**Deoxycarnitine**

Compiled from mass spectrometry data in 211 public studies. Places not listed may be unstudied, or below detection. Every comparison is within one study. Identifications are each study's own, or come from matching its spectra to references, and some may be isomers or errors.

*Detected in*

- blood plasma (Homo sapiens): 26 studies
- blood serum (Mus musculus): 19 studies
- feces (Mus musculus): 18 studies
- feces (Homo sapiens): 14 studies
- blood serum (Homo sapiens): 14 studies
- blood serum (Rattus norvegicus): 7 studies
- cecal contents (Mus musculus): 6 studies
- blood plasma (Mus musculus): 6 studies
- urine (Homo sapiens): 5 studies
- liver (Mus musculus): 5 studies
- brain (Mus musculus): 4 studies
- colon contents (Mus musculus): 3 studies
- heart (Mus musculus): 3 studies
- blood serum (Sus scrofa): 3 studies
- blood (Homo sapiens): 2 studies
- breast milk (Homo sapiens): 2 studies
- gastrocnemius muscle (Mus musculus): 2 studies
- cerebral cortex (Mus musculus): 2 studies
- quadriceps muscle (Mus musculus): 2 studies
- blood serum (Ovis aries): 2 studies
- cecal contents (Rattus norvegicus): 2 studies
- feces (Rattus norvegicus): 2 studies
- milk (Ailuropoda melanoleuca): 1 study
- feces (Andrias davidianus): 1 study
- polyp (Aurelia coerulea): 1 study
- polyp (Aurelia coerulea with Bacillus paramycoides): 1 study
- jejunal contents (Bos grunniens): 1 study
- jejunum (Bos grunniens): 1 study
- jejunum (Bos grunniens with Escherichia coli): 1 study
- jejunum (Bos grunniens with Escherichia coli with Pediococcus pentosaceus): 1 study
- blood plasma (Bos taurus): 1 study
- milk (Bos taurus): 1 study
- blood plasma (Capra hircus): 1 study
- skeletal muscle (Capra hircus): 1 study
- rumen fluid (Capra hircus): 1 study
- blood serum (Capra hircus): 1 study
- antler tip mesenchyme (Cervus nippon): 1 study
- whole body (Drosophila melanogaster): 1 study
- head (Drosophila melanogaster): 1 study
- epidermis (Epinephelus fuscoguttatus x Epinephelus lanceolatus): 1 study
- blood serum (Felis catus): 1 study
- feces (Felis catus): 1 study
- blood plasma (Gallus gallus): 1 study
- blood plasma (Gallus gallus with Mycoplasma synoviae): 1 study
- feces (Gallus gallus): 1 study
- HEK293 cells (Homo sapiens): 1 study
- liver (Homo sapiens): 1 study
- HAP1 cells (Homo sapiens): 1 study
- colorectal tumor (Homo sapiens): 1 study
- carotid atherosclerotic plaque (Homo sapiens): 1 study
- HCT116 cells (Homo sapiens): 1 study
- bronchoalveolar lavage fluid (Homo sapiens): 1 study
- colostrum (Homo sapiens): 1 study
- HepG2 cells (Homo sapiens): 1 study
- saliva (Homo sapiens): 1 study
- monocytes (Homo sapiens): 1 study
- thrombus (Homo sapiens): 1 study
- pluripotent stem cells (Homo sapiens): 1 study
- definitive endoderm (Homo sapiens): 1 study
- biliary organoids (Homo sapiens): 1 study
- AGS cells (Homo sapiens): 1 study
- bronchial epithelial lining fluid (Homo sapiens): 1 study
- sputum (Homo sapiens): 1 study
- Ramos cells (Homo sapiens): 1 study
- B cells (Homo sapiens): 1 study
- B cells (Homo sapiens with Human gammaherpesvirus 4): 1 study
- PC-3M cells (Homo sapiens): 1 study
- skin (Homo sapiens): 1 study
- patient-derived xenograft tumor (Homo sapiens with Mus musculus): 1 study
- breast tumor (Homo sapiens): 1 study
- meconium (Homo sapiens): 1 study
- leukocytes (Homo sapiens): 1 study
- cerebrospinal fluid (Homo sapiens): 1 study
- cerebrospinal fluid (Homo sapiens with Trypanosoma brucei): 1 study
- blood plasma (Homo sapiens with Trypanosoma brucei): 1 study
- oropharynx (Homo sapiens): 1 study
- MCF-7 cells (Homo sapiens): 1 study
- MDA-MB-231 cells (Homo sapiens): 1 study
- glioblastoma xenograft (Homo sapiens with Mus musculus): 1 study
- follicular fluid (Homo sapiens): 1 study
- pancreas (Homo sapiens): 1 study
- Panc 10.05 cells (Homo sapiens): 1 study
- ISE6 cells (Ixodes scapularis): 1 study
- ISE6 cells (Ixodes scapularis with Anaplasma phagocytophilum): 1 study
- ISE6 cells (Ixodes scapularis with Borrelia burgdorferi): 1 study
- ISE6 cells (Ixodes scapularis with Rickettsia buchneri): 1 study
- anterior insular cortex (Macaca fascicularis): 1 study
- parietal cortex (Macaca fascicularis): 1 study
- primary visual cortex (Macaca fascicularis): 1 study
- testis (Mus musculus): 1 study
- MSIE cells (Mus musculus): 1 study
- intestinal contents (Mus musculus): 1 study
- liver tumor (Mus musculus): 1 study
- colorectal tumor (Mus musculus): 1 study
- lung (Mus musculus): 1 study
- colonic contents (Mus musculus): 1 study
- gut contents (Mus musculus): 1 study
- lens (Mus musculus): 1 study
- lens fiber cells (Mus musculus): 1 study
- epididymal white adipose tissue (Mus musculus): 1 study
- skeletal muscle (Mus musculus): 1 study
- visceral white adipose tissue (Mus musculus): 1 study
- embryonic stem cells (Mus musculus): 1 study
- prostate (Mus musculus): 1 study
- placenta (Mus musculus): 1 study
- fetal serum (Mus musculus): 1 study
- embryonic fibroblasts (Mus musculus): 1 study
- bone marrow-derived macrophages (Mus musculus): 1 study
- striatum (Mus musculus): 1 study
- feces (Ovis aries): 1 study
- blood plasma (Rattus norvegicus): 1 study
- brain (Rattus norvegicus): 1 study
- kidney (Rattus norvegicus): 1 study
- urine (Rattus norvegicus): 1 study
- intestinal contents (Siniperca chuatsi): 1 study
- cecal content (Sus scrofa): 1 study
- blood plasma (Sus scrofa): 1 study
- colon contents (Sus scrofa): 1 study
- heart (Sus scrofa): 1 study
- feces (Trachemys scripta elegans): 1 study
- supragingival dental plaque (microbial community with Homo sapiens): 1 study
- cecal microbiota culture (microbial community with Mus musculus): 1 study

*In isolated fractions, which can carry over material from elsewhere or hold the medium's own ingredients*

- duodenum, mucus (Camelus bactrianus): 1 study
- jejunum, mucus (Camelus bactrianus): 1 study
- ileum, mucus (Camelus bactrianus): 1 study
- cultured cells, culture medium (Enterococcus faecalis): 1 study
- urine, extracellular vesicles (Homo sapiens): 1 study
- HCE-T cells, culture medium (Homo sapiens): 1 study
- cultured cells, culture medium (Morganella morganii): 1 study
- MSIE cells, culture medium (Mus musculus): 1 study
- cultured cells, culture medium (Providencia stuartii): 1 study
- anaerobic digester, supernatant (microbial community): 1 study

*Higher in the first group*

- forced-swimming fatigue vs normal control — serum of Sprague-Dawley rats — 5.7-fold (n=3)
- DSS-induced colitis vs healthy control — cecal contents of C57 mice — 1.8-fold (n=8)
- definitive endoderm vs pluripotent stem cells, wild type — definitive endoderm cells differentiated from human pluripotent stem cells vs human pluripotent stem cells — 2.2-fold (n=8)
- fumin mutant vs iso31 control — heads of mixed-sex adult Drosophila melanogaster on the iso31 background — 1.6-fold (n=5)
- postnatal day 3 vs embryonic day 18 — lenses of wild-type C57BL/6J mice — 1.7-fold (n=4)
- 2 mM butyrate (2 days) vs untreated — immortalized mouse small intestinal epithelial (MSIE) cells — 2.8-fold (n=4)
- chronic venous ulcer edge vs unwounded skin — skin biopsies from the lower leg of older human adults — 2.4-fold (n=9)
- ultra-processed diet vs unprocessed diet (2 weeks each, crossover) — urine (spot and 24-h) of adults in an inpatient feeding trial — 2.5-fold (n=20)

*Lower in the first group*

- transplant recipients without GvHD (day 90) vs healthy sibling donors — EDTA blood plasma of adults — 2.9-fold (n=31)
- transplant recipients at acute GvHD onset vs healthy sibling donors — EDTA blood plasma of adults — 5-fold (n=12)
- podophyllotoxin (20 mg/kg/day) vs control — serum of Sprague-Dawley rats — 2.1-fold (n=7)
- calorie restriction (fasted overnight) vs ad libitum feeding (not fasted) — blood serum of 87-week-old female C57BL/6J mice — 1.8-fold (n=8)
- xylose vs glucose as carbon source — Escherichia coli K-12 cells grown in shake flasks — 1.7-fold (n=3)
- Pkm2 knockout (4-hydroxytamoxifen-induced Cre-ER) vs wild type — immortalized mouse embryonic fibroblasts (Pkm2 floxed, Cre-ER) — 1.5-fold (n=4)
- cefoperazone in drinking water vs clean water — feces of mice — 55-fold (n=5)
- high vs low susceptibility to doxorubicin-induced heart failure, both doxorubicin-treated — feces of doxorubicin-treated rats — 5.6-fold (n=7)
- after weaning vs before weaning — rectal feces of Hu sheep lambs — 2.8-fold (n=13)
- azithromycin exposure vs no antibiotic — feces of male C57BL/6J mice — 2.4-fold (n=10)
- antibiotic treatment vs untreated — feces of female C57BL/6J mice — 48-fold (n=8)
- BCR knockout vs wild type, untreated — human Ramos Burkitt lymphoma cells — 2-fold (n=4)
- BCR knockout vs wild type, both with oligomycin (1 µM overnight) — human Ramos Burkitt lymphoma cells — 2.2-fold (n=4)